== N-Acetylaspartic acid (entries 1 to 165 of 330) ==

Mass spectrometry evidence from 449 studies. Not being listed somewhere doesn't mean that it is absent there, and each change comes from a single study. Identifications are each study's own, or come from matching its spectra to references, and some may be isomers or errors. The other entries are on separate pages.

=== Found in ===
* feces (Mus musculus) — 38 studies
* blood plasma (Homo sapiens) — 31 studies
* feces (Homo sapiens) — 31 studies
* blood serum (Mus musculus) — 22 studies
* liver (Mus musculus) — 21 studies
* blood serum (Homo sapiens) — 18 studies
* urine (Homo sapiens) — 16 studies
* cecal contents (Mus musculus) — 12 studies
* brain (Mus musculus) — 9 studies
* heart (Mus musculus) — 8 studies
* blood plasma (Mus musculus) — 8 studies
* blood (Homo sapiens) — 7 studies
* colon contents (Mus musculus) — 6 studies
* blood serum (Rattus norvegicus) — 6 studies
* saliva (Homo sapiens) — 4 studies
* intestinal contents (Mus musculus) — 4 studies
* hippocampus (Mus musculus) — 4 studies
* gastrocnemius muscle (Mus musculus) — 4 studies
* blood plasma (Bos taurus) — 3 studies
* blood serum (Bos taurus) — 3 studies
* head (Drosophila melanogaster) — 3 studies
* cecal contents (Gallus gallus) — 3 studies
* red blood cells (Homo sapiens) — 3 studies
* cerebral cortex (Mus musculus) — 3 studies
* colon (Mus musculus) — 3 studies
* blood plasma (Rattus norvegicus) — 3 studies
* cecal contents (Rattus norvegicus) — 3 studies
* feces (Rattus norvegicus) — 3 studies
* liver (Rattus norvegicus) — 3 studies
* cultured cells (Staphylococcus aureus) — 3 studies
* blood serum (Sus scrofa) — 3 studies
* larva (Danio rerio) — 2 studies
* liver (Eleutheronema tetradactylum) — 2 studies
* HEK293 cells (Homo sapiens) — 2 studies
* U2OS cells (Homo sapiens) — 2 studies
* A549 cells (Homo sapiens) — 2 studies
* AGS cells (Homo sapiens) — 2 studies
* HEK293T cells (Homo sapiens) — 2 studies
* cerebrospinal fluid (Homo sapiens) — 2 studies
* breast milk (Homo sapiens) — 2 studies
* intestinal contents (Larimichthys crocea) — 2 studies
* bone marrow-derived dendritic cells (Mus musculus) — 2 studies
* lung (Mus musculus) — 2 studies
* hepatocellular carcinoma (Mus musculus) — 2 studies
* quadriceps muscle (Mus musculus) — 2 studies
* liver (Oncorhynchus mykiss) — 2 studies
* longissimus dorsi muscle (Ovis aries) — 2 studies
* esophagus (Rattus norvegicus) — 2 studies
* heart (Sus scrofa) — 2 studies
* feces (Sus scrofa) — 2 studies
* intestinal contents (Acrossocheilus fasciatus) — 1 study
* salivary gland (Aedes aegypti) — 1 study
* skin (Ahaetulla prasina) — 1 study
* leaf (Amaranthus caudatus) — 1 study
* leaf (Amaranthus cruentus) — 1 study
* leaf (Amaranthus hypochondriacus) — 1 study
* whole body (Anopheles coluzzii with Plasmodium falciparum) — 1 study
* abdomen (Apis mellifera) — 1 study
* liver (Bos grunniens) — 1 study
* feces (Bos taurus) — 1 study
* rectal contents (Bos taurus) — 1 study
* MDBK cells (Bos taurus) — 1 study
* ovary (Canis lupus familiaris) — 1 study
* blood serum (Canis lupus familiaris) — 1 study
* skeletal muscle (Capra hircus) — 1 study
* rumen fluid (Capra hircus) — 1 study
* feces (Capra hircus) — 1 study
* ovary (Capra hircus) — 1 study
* uterus (Capra hircus) — 1 study
* antler tip mesenchyme (Cervus nippon) — 1 study
* seed (Chenopodium quinoa) — 1 study
* intestinal contents (Cyprinus carpio) — 1 study
* hindgut (Cyprinus carpio) — 1 study
* hindgut (Cyprinus carpio with Aeromonas hydrophila) — 1 study
* whole body (Drosophila melanogaster) — 1 study
* hemolymph (Drosophila melanogaster) — 1 study
* brain (Eleutheronema tetradactylum) — 1 study
* intestine (Eleutheronema tetradactylum) — 1 study
* epidermis (Epinephelus fuscoguttatus x Epinephelus lanceolatus) — 1 study
* blood serum (Felis catus) — 1 study
* feces (Felis catus) — 1 study
* ileal contents (Gallus gallus) — 1 study
* blood plasma (Gallus gallus) — 1 study
* blood plasma (Gallus gallus with Mycoplasma synoviae) — 1 study
* intestinal contents (Gallus gallus) — 1 study
* blood serum (Gallus gallus) — 1 study
* seminal plasma (Gallus gallus) — 1 study
* breast muscle (Gallus gallus) — 1 study
* cecum (Gallus gallus) — 1 study
* feces (Gallus gallus) — 1 study
* liver (Gallus gallus) — 1 study
* subcutaneous adipose tissue (Gallus gallus domesticus) — 1 study
* liver (Homo sapiens) — 1 study
* HONE-1 cells (Homo sapiens) — 1 study
* HL-60 cells (Homo sapiens) — 1 study
* myometrium (Homo sapiens) — 1 study
* HAP1 cells (Homo sapiens) — 1 study
* carotid atherosclerotic plaque (Homo sapiens) — 1 study
* NCI-H2452 cells (Homo sapiens) — 1 study
* brain organoids (Homo sapiens) — 1 study
* HCT116 cells (Homo sapiens) — 1 study
* Huh7 cells (Homo sapiens) — 1 study
* H1792 cells (Homo sapiens) — 1 study
* colostrum (Homo sapiens) — 1 study
* HK-2 cells (Homo sapiens) — 1 study
* dried blood spot (Homo sapiens) — 1 study
* diabetic foot ulcer (Homo sapiens with Staphylococcus aureus) — 1 study
* colon (Homo sapiens) — 1 study
* left atrial appendage (Homo sapiens) — 1 study
* monocytes (Homo sapiens) — 1 study
* CD14+ monocytes (Homo sapiens) — 1 study
* synovial fluid (Homo sapiens) — 1 study
* skin fibroblasts (Homo sapiens) — 1 study
* seminal plasma (Homo sapiens) — 1 study
* A549 cells (Homo sapiens with Alphainfluenzavirus influenzae) — 1 study
* glioma cells (Homo sapiens) — 1 study
* pluripotent stem cells (Homo sapiens) — 1 study
* definitive endoderm (Homo sapiens) — 1 study
* vitreous humor (Homo sapiens) — 1 study
* Hep3B cells (Homo sapiens) — 1 study
* podocytes (Homo sapiens) — 1 study
* SH-SY5Y cells (Homo sapiens) — 1 study
* AGS cells (Homo sapiens with Helicobacter pylori with Latilactobacillus sakei) — 1 study
* corneal epithelial cells (Homo sapiens) — 1 study
* corneal epithelial cells (Homo sapiens with Panax notoginseng) — 1 study
* A2780/DDP cells (Homo sapiens) — 1 study
* bronchial epithelial lining fluid (Homo sapiens) — 1 study
* nasal lavage fluid (Homo sapiens) — 1 study
* sputum (Homo sapiens) — 1 study
* Ramos cells (Homo sapiens) — 1 study
* B cells (Homo sapiens) — 1 study
* B cells (Homo sapiens with Human gammaherpesvirus 4) — 1 study
* PC-3M cells (Homo sapiens) — 1 study
* skin (Homo sapiens) — 1 study
* patient-derived xenograft tumor (Homo sapiens with Mus musculus) — 1 study
* meconium (Homo sapiens) — 1 study
* leukocytes (Homo sapiens) — 1 study
* HepaRG cells (Homo sapiens) — 1 study
* cerebrospinal fluid (Homo sapiens with Trypanosoma brucei) — 1 study
* blood plasma (Homo sapiens with Trypanosoma brucei) — 1 study
* SCC13 cells (Homo sapiens) — 1 study
* semen (Homo sapiens) — 1 study
* MCF-7 cells (Homo sapiens) — 1 study
* MDA-MB-231 cells (Homo sapiens) — 1 study
* HSC-3 cells (Homo sapiens) — 1 study
* activated T cells (Homo sapiens) — 1 study
* small cell lung cancer cells (Homo sapiens) — 1 study
* Lu-139 xenograft tumor (Homo sapiens with Mus musculus) — 1 study
* xenograft tumor (Homo sapiens with Mus musculus) — 1 study
* glioblastoma xenograft (Homo sapiens with Mus musculus) — 1 study
* neuroepithelial stem cells (Homo sapiens) — 1 study
* H9 embryonic stem cells (Homo sapiens) — 1 study
* regulatory T cells (Homo sapiens) — 1 study
* colorectum (Homo sapiens) — 1 study
* follicular fluid (Homo sapiens) — 1 study
* pancreas (Homo sapiens) — 1 study
* Panc 10.05 cells (Homo sapiens) — 1 study
* ISE6 cells (Ixodes scapularis) — 1 study
* ISE6 cells (Ixodes scapularis with Anaplasma phagocytophilum) — 1 study
* ISE6 cells (Ixodes scapularis with Borrelia burgdorferi) — 1 study
* ISE6 cells (Ixodes scapularis with Rickettsia buchneri) — 1 study
* anterior insular cortex (Macaca fascicularis) — 1 study
* parietal cortex (Macaca fascicularis) — 1 study
* primary visual cortex (Macaca fascicularis) — 1 study
* colon (Macaca fascicularis) — 1 study